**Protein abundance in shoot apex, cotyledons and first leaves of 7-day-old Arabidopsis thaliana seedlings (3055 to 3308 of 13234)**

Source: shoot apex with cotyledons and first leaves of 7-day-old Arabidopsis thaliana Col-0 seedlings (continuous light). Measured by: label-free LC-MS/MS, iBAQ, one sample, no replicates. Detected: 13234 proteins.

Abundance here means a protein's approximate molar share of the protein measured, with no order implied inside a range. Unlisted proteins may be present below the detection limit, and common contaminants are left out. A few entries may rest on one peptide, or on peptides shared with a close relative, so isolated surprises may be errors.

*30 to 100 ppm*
Indole-3-acetaldehyde oxidase (AAO2); Choline/ethanolaminephosphotransferase 1 (AAPT1); Apyrase 2 (APY2); Nucleolar GTP-binding protein 1 (At1g50920); AT1G51805; Pathogenesis-related thaumatin superfamily protein (At1g73620); (thale cress) hypothetical protein (At1g79720); Uncharacterized protein At2g07360 (At2g07360); Tropinone reductase homolog At2g29290 (At2g29290); Uncharacterized protein (At2g39855); Ribulose-phosphate 3-epimerase (At3g01850); NADH dehydrogenase [ubiquinone] iron-sulfur protein 6, mitochondrial (At3g03070); AT3G07090 protein (At3g07090); Translation initiation factor eIF2B subunit beta (At3g07300); At3g45050 (At3g45050); FG-GAP repeat-containing protein (At3g51050); AT3G57220; Probable pre-mRNA-splicing factor ATP-dependent RNA helicase DEAH2 (At3g62310); Ribosomal protein L25/Gln-tRNA synthetase, anti-codon-binding domain-containing protein (At4g23620); Regulator of chromosome condensation (RCC1) family protein (At5g11580); THUMP domain-containing protein (At5g12410).
(thale cress) hypothetical protein (At5g23535); AT5g42220/K5J14_2 (At5g42220); 2-oxoglutarate (2OG) and Fe(II)-dependent oxygenase superfamily protein (At5g48020); Probable NAD(P)H dehydrogenase (quinone) FQR1-like 3 (At5g58800); Pyrophosphate-energized membrane proton pump 2 (AVPL1); Chaperonin 60 subunit beta 3, chloroplastic (CPN60B3); Protein DCL homolog, chloroplastic (DCL); Pyruvate dehydrogenase E1 component subunit beta-3, chloroplastic (E1-BETA-2); Peptidyl-prolyl cis-trans isomerase FKBP53 (FKBP53); Indole-3-acetic acid-amido synthetase GH3.15 (GH3.15); Glycolipid transfer protein 1 (GLTP1); Hypersensitive-induced response protein 2 (HIR2); Bifunctional phosphatase IMPL2, chloroplastic (HISN7); Probable acyl-CoA dehydrogenase IBR3 (IBR3); Inositol polyphosphate multikinase beta (IPK2b); Long chain base biosynthesis protein 1 (LCB1); Lipoyl synthase, mitochondrial (LIP1); LysM domain-containing GPI-anchored protein 2 (LYM2); Multiprotein-bridging factor 1b (MBF1B); Nuclear intron maturase 2, mitochondrial (NMAT2); Chlorophyll(ide) b reductase NOL, chloroplastic (NOL).
Nuclear pore complex protein NUP62 (NUP62); Polygalacturonase inhibitor 2 (PGIP2); Proteinaceous RNase P 1, chloroplastic/mitochondrial (PRORP1); Nicotinate-nucleotide pyrophosphorylase [carboxylating], chloroplastic (QPT); Trifunctional UDP-glucose 4,6-dehydratase/UDP-4-keto-6-deoxy-D-glucose 3,5-epimerase/UDP-4-keto-L-rhamnose-reductase RHM3 (RHM3); Glycerol-3-phosphate dehydrogenase SDP6, mitochondrial (SDP6); Protein SGT1 homolog A (SGT1A); BTB/POZ domain-containing protein SR1IP1 (SR1IP1); Serine/threonine-protein phosphatase PP1 isozyme 2 (TOPP2); Protein TPLATE (TPLATE); UDP-glycosyltransferase 75B1 (UGT75B1).

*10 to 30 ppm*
Butanoate--CoA ligase AAE1 (AAE1); ABC transporter G family member 11 (ABCG11); Arogenate dehydratase/prephenate dehydratase 2, chloroplastic (ADT2); Protein ACCUMULATION AND REPLICATION OF CHLOROPLASTS 6, chloroplastic (ARC6); ADP-ribosylation factor-like protein 8b (ARL8B); Polyketide cyclase/dehydrase and lipid transport superfamily protein (At1g02475); (thale cress) hypothetical protein (At1g04290); Zinc finger CCCH domain-containing protein 4 (At1g07360); Multiple inositol polyphosphate phosphatase 1 (At1g09870); Flavin-containing monooxygenase FMO GS-OX-like 2 (At1g12200); At1g13730 (At1g13730); (thale cress) hypothetical protein (At1g14710); (thale cress) hypothetical protein (At1g24610); At1g29530 (At1g29530); SIT4 phosphatase-associated family protein (At1g30470); MOSC domain-containing protein (At1g30910).
AP-4 complex subunit epsilon (At1g31730); Uncharacterized protein At1g43690 (At1g43690); At1g44820 (At1g44820); Probable transcription factor At1g61730 (At1g61730); Methionyl-tRNA formyltransferase, mitochondrial (At1g66520); Uncharacterized protein (At1g69250); Coatomer subunit beta'-1 (At1g79990); At2g01870 (At2g01870); NAD(P)-binding Rossmann-fold superfamily protein (At2g02400); Uncharacterized protein At2g03420 (At2g03420); Glucose-inhibited division family A protein (At2g13440); Splicing factor 3B subunit 4 (At2g18510); Putative clathrin assembly protein At2g25430 (At2g25430); Transmembrane protein, putative (DUF1068) (At2g32580); Uncharacterized protein At2g34160 (At2g34160); Uncharacterized protein At2g38710 (At2g38710).
CTEXP (At2g40730); At2g41950/T6D20.26 (At2g41950); Expressed protein (At2g44870); (thale cress) hypothetical protein (At3g03150); (thale cress) hypothetical protein (At3g09210); Protein LURP-one-related 12 (At3g15810); Fe2OG dioxygenase domain-containing protein (At3g19010); LYR motif-containing protein At3g19508 (At3g19508); DUF7081 domain-containing protein (At3g22520); SIT4 phosphatase-associated family protein (At3g45190); Putative LEA protein (At3g50790); Pectate lyase (At3g55140); glucan endo-1,3-beta-D-glucosidase (At3g55430); (thale cress) hypothetical protein (At3g58660); Pentatricopeptide repeat-containing protein At3g59040 (At3g59040); Uncharacterized protein (At4g03150).
Single-stranded DNA-binding protein, mitochondrial (At4g11060); Uncharacterized protein AT4g11790 (At4g11790); At4g13500 (At4g13500); tRNA/rRNA methyltransferase SpoU type domain-containing protein (At4g15520); Probable enoyl-CoA hydratase 2, mitochondrial (At4g16800); Membrane lipoprotein (At4g17085); Pollen-specific protein-like At4g18596 (At4g18596); Bifunctional inhibitor/lipid-transfer protein/seed storage 2S albumin superfamily protein (At4g22517); AT4G22720; At4g24330 (At4g24330); AT4G27640 protein (At4g27640); AT4G29260; At4g34412 (At4g34412); AT4G36530 protein (At4g36530); Tetratricopeptide SHNi-TPR domain-containing protein (At4g37210); AT4G38350.
AT4G38420 protein (At4g38420); (thale cress) hypothetical protein (At5g04440); Uncharacterized protein At5g04885 (At5g04885); Uncharacterized aarF domain-containing protein kinase At5g05200, chloroplastic (At5g05200); AT5G08580; NAD(P)-binding domain-containing protein (At5g10730); ER membrane protein complex subunit 4 (At5g10780); AT5G14540 protein (At5g14540); WEB family protein At5g16730, chloroplastic (At5g16730); Protein kinase domain-containing protein (At5g16810); AT5G17070; Succinate--CoA ligase [ADP-forming] subunit alpha-2, mitochondrial (At5g23250); At5g24260 (At5g24260); GDSL esterase/lipase At5g45670 (At5g45670); AT5G46020; Probable pectate lyase 20 (At5g48900).
Transmembrane protein (At5g58100); AT5G62720; (thale cress) hypothetical protein (At5g62760); Uncharacterized protein (At5g64250); (thale cress) hypothetical protein (At5g64400); 2-oxoglutarate dehydrogenase, E1 component (At5g65750); Cell wall integrity/stress response component (At5g66090); HXXXD-type acyl-transferase family protein (At5g67150); Autophagy-related protein 3 (ATG3); NADPH--cytochrome P450 reductase 1 (ATR1); Brefeldin A-inhibited guanine nucleotide-exchange protein 3 (BIG3); Protein BOLA2 (BOLA2); Probable cinnamyl alcohol dehydrogenase 1 (CAD1); Cellulose synthase A catalytic subunit 3 [UDP-forming] (CESA3); Chalcone synthase (CHS); Casein kinase II subunit alpha-2 (CKA2).
Dehydrin COR47 (COR47); GDSL esterase/lipase CPRD49 (CPRD49); Pentatricopeptide repeat-containing protein At5g42310, chloroplastic (CRP1); Protein CHLORORESPIRATORY REDUCTION 41, chloroplastic (CRR41); COP9 signalosome complex subunit 1 (CSN1); COP9 signalosome complex subunit 8 (CSN8); Amine oxidase [copper-containing] alpha 2, peroxisomal (CuAOalpha2); Probable carboxylesterase 13 (CXE13); Cytochrome c1 2, heme protein, mitochondrial (CYC1-2); Cyclase-like protein 1 (CYCLASE1); Cytochrome P450 71B2 (CYP71B2); DEK domain-containing chromatin-associated protein 4 (DEK4); Glycerol-3-phosphate dehydrogenase [NAD(+)] 1, chloroplastic (DHAPRD); 4-hydroxy-tetrahydrodipicolinate synthase 1, chloroplastic (DHDPS1); 1,4-dihydroxy-2-naphthoyl-CoA thioesterase 1 (DHNAT1); Mannosylglycoprotein endo-beta-mannosidase (EBM).
emb1303; Ankyrin repeat domain-containing protein EMB506, chloroplastic (EMB506); Protein EXORDIUM (EXO); Delta(12)-fatty-acid desaturase (FAD2); Flap endonuclease 1 (FEN1); Flavin-containing monooxygenase FMO GS-OX3 (FMOGS-OX3); Glucose-6-phosphate 1-dehydrogenase 5, cytoplasmic (G6PD5); AP-1 complex subunit gamma-1 (GAMMA-ADR); Glutamyl-tRNA(Gln) amidotransferase subunit C, chloroplastic/mitochondrial (GATC); ATPase GET3D, chloroplastic (GET3D); UDP-N-acetylglucosamine diphosphorylase 1 (GLCNAC1PUT1); Probable glycerol-3-phosphate acyltransferase 8 (GPAT8); Histone deacetylase 14, chloroplastic (HDA14); Homogentisate 1,2-dioxygenase (HGO); Protein phosphatase inhibitor 2 (I-2); Indole glucosinolate O-methyltransferase 5 (IGMT5).
Isopentenyl-diphosphate Delta-isomerase II, chloroplastic (IPP2); Heterogeneous nuclear ribonucleoprotein Q (LIF2); Protein SUPPRESSOR OF NPR1-1 CONSTITUTIVE 4 (LRK10L-2.6); Sm-like protein LSM6A (LSM6A); Malate dehydrogenase 2, cytoplasmic (MDH2); Pentatricopeptide repeat-containing protein At3g53700, chloroplastic (MEE40); Elongation factor G-2, mitochondrial (MEFG2); Monogalactosyldiacylglycerol synthase 1, chloroplastic (MGD1); Molybdopterin synthase catalytic subunit (MOCS2); Protein MANNAN SYNTHESIS-RELATED 2 (MSR2); Eukaryotic translation initiation factor NCBP (NCBP); Nitrate reductase [NADH] 1 (NIA1); 25S rRNA (cytosine-C(5))-methyltransferase NOP2A (NOP2A); DNA-directed RNA polymerases II, IV and V subunit 11 (NRPB11); Guanine nucleotide-binding protein-like NSN1 (NSN1); Nuclear pore complex protein NUP98A (NUP98A).
Oxysterol-binding protein-related protein 3B (ORP3B); Probable prolyl 4-hydroxylase 10 (P4H10); Probable polyamine oxidase 5 (PAO5); Sister chromatid cohesion protein PDS5 homolog A (PDS5A); Peroxidase 47 (PER47); Peroxisomal membrane protein 11B (PEX11B); PGR5-like protein 1B, chloroplastic (PGRL1B); Pleckstrin homology domain-containing protein 1 (PH1); Probable pectinesterase/pectinesterase inhibitor 51 (PME51); Protein PHLOEM PROTEIN 2-LIKE A8 (PP2A8); Profilin-3 (PRF3); PTI1-like tyrosine-protein kinase 1 (PTI11); PTI1-like tyrosine-protein kinase 2 (PTI12); Pseudouridine-5'-phosphate glycosidase (PUMY); Ras-related protein RABA2a (RABA2A); Ras-related protein RABB1b (RABB1B).
Probable ubiquitin receptor RAD23a (RAD23A); Chaperonin-like RbcX protein 2, chloroplastic (RBCX2); Ferredoxin--NADP reductase, root isozyme 2, chloroplastic (RFNR2); DEAD-box ATP-dependent RNA helicase 7 (RH7); Receptor-like protein 51 (RLP51); Tyrosine-protein phosphatase RLPH2 (RLPH2); Ribonuclease III domain-containing protein RNC1, chloroplastic (RNC1); Probable ribose-5-phosphate isomerase 2 (RPI2); Small ribosomal subunit protein uS10m (RPS10); Importin beta-like SAD2 (SAD2); Subtilisin-like protease SBT1.2 (SBT1.2); Serine/arginine-rich splicing factor SC35 (SC35); SUMO-conjugating enzyme SCE1 (SCE1); Protein transport protein SEC23 B (SEC23B); Transcription elongation factor SPT6 homolog (SPT6); Putative ribosomal large subunit pseudouridine synthase SVR1, chloroplastic (SVR1).
Syntaxin-132 (SYP132); Syntaxin-71 (SYP71); Sec-independent protein translocase protein TATB, chloroplastic (TATB); Hydroxyethylthiazole kinase (THIM); Bifunctional dihydrofolate reductase-thymidylate synthase 1 (THY-1); Protein TIC 21, chloroplastic (TIC21); Protein TIC 22-like, chloroplastic (TIC22L); TOM1-like protein 1 (TOL1); TOM1-like protein 9 (TOL9); tRNase Z TRZ2, chloroplastic (TRZ2); Tubulin alpha-1 chain (TUBA1); Arogenate dehydrogenase 2, chloroplastic (TYRAAT2); Ubiquitin-conjugating enzyme E2 7 (UBC7); UFD1; UDP-glycosyltransferase 85A1 (UGT85A1); UDP-glycosyltransferase 92A1 (UGT92A1).
Uridine/cytidine kinase UKL1, chloroplastic (UKL2); E3 ubiquitin-protein ligase UPL3 (UPL3); Putative vesicle-associated membrane protein 726 (VAMP726); V-type proton ATPase subunit a2 (VHA-a2); Vacuolar-sorting receptor 1 (VSR1); Protein EXPORTIN 1A (XPO1); Probable xyloglucan endotransglucosylase/hydrolase protein 32 (XTH32); Zinc finger CCCH domain-containing protein 33 (ZFN1); Zinc-finger homeodomain protein 1 (ZHD1).